Metabolites identified in ears of bread wheat (Triticum aestivum cv. Remus) at flowering

Whole ears of the wheat cultivar Remus were harvested at flowering, frozen, milled and extracted with acidified aqueous methanol for reversed-phase LC-high-resolution mass spectrometry. Some plants were grown under 13CO2 so that nearly every carbon was labeled, while others had spikelets fed 13C-labeled phenylalanine or tryptophan, to count carbon atoms in each metabolite and to trace which compounds derive from these two amino acids. Phenylalanine feeds the phenylpropanoid pathway, which produces hydroxycinnamic acids, monolignol precursors and flavonoids. Tryptophan gives rise to indolic compounds and, via kynurenine, to kynurenic acid.

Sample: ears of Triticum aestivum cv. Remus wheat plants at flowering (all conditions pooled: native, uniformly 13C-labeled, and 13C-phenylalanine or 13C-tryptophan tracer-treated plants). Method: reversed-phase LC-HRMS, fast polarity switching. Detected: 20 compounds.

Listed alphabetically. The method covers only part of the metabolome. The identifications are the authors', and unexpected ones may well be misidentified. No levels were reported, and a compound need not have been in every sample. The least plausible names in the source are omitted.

* 2-Phenylacetamide
* 4-Hydroxybenzaldehyde
* 4-Hydroxycinnamic acid
* 5'-Methylthioadenosine
* Azelaic acid
* Caffeic acid
* Chlorogenic acid
* Chrysoeriol
* cis-Aconitic acid
* Coniferyl aldehyde
* Ferulic acid
* Homoeriodictyol
* Indole-3-carboxaldehyde
* Isoorientin
* Kynurenic acid
* Phenylalanine
* Sinapaldehyde
* Tryptophan
* Vanillin
* Vitexin

Many of the named compounds are phenylpropanoids. They include hydroxycinnamic acids (4-hydroxycinnamic, caffeic and ferulic acids) and the caffeic acid ester chlorogenic acid, lignin-pathway aldehydes (coniferyl aldehyde and sinapaldehyde) and flavones such as the C-glycosides vitexin and isoorientin. Tryptophan-related compounds (indole-3-carboxaldehyde and kynurenic acid) appear alongside tryptophan and phenylalanine themselves.